# Methyl 4-hydroxybenzoate sulfate

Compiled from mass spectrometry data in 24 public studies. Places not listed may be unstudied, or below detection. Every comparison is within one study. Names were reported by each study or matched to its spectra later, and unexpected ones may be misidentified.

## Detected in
• blood plasma (Homo sapiens); 14 studies
• blood serum (Homo sapiens); 6 studies
• urine (Homo sapiens); 3 studies
• bronchial epithelial lining fluid (Homo sapiens); 1 study
• breast milk (Homo sapiens); 1 study
• pancreas (Homo sapiens); 1 study

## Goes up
• human EDTA blood plasma from adults in HLA-identical sibling stem cell transplant pairs; transplant recipients at acute GVHD onset vs healthy sibling donors: 4.3x (n=26)